Title: TG 20:3_32:2

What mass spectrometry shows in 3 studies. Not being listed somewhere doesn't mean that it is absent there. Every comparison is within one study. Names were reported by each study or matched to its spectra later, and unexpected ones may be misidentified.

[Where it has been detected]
blood serum (Homo sapiens) [1 study]
breast cancer cell lines (Homo sapiens) [1 study]
EO771 cells (Mus musculus) [1 study]

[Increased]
palmitoleic acid (5 µM, 2 days) vs DMSO — mouse EO771 breast cancer cells — 110-fold (n=3)